Title: Polar metabolites detected in naive mouse splenic CD8+ T cells

Naive CD8+ T cells were isolated from the spleens of C57BL/6J mice and extracted before any stimulation. The polar phase of the extract was analysed by reversed-phase liquid chromatography with positive-mode mass spectrometry. These cells are the resting starting point of an activation time course.

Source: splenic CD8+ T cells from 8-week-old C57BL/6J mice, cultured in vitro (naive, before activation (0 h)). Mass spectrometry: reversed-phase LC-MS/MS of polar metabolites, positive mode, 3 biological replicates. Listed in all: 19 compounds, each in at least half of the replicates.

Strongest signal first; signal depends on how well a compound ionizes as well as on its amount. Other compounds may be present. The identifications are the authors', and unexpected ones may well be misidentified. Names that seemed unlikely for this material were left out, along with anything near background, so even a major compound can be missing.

Molecule,Seen in
Glycerophosphocholine,3/3
CAR 2:0,3/3
Phosphocholine,3/3
Carnitine,3/3
Glutamic acid,3/3
Aspartic acid,3/3
Spermine,3/3
Taurine,3/3
Phosphoethanolamine,3/3
Glutathione,3/3
CAR 4:0,3/3
Adenosine,3/3
CAR 6:0,3/3
S-Adenosylmethionine,2/3
CMP,3/3
CAR 8:0,3/3
5'-Methylthioadenosine,2/3
Uridine,2/3
Inosine,3/3

Glycerophosphocholine and phosphocholine are among the most abundant signals, with acetylcarnitine between them; phosphoethanolamine is lower. Free carnitine is also prominent, while butyryl-, hexanoyl- and octanoylcarnitine are much lower. Glutamate, aspartate, spermine and taurine are also prominent, with glutathione lower. Signal intensity also depends on how readily each compound ionizes, so ranks across different compounds are only approximate.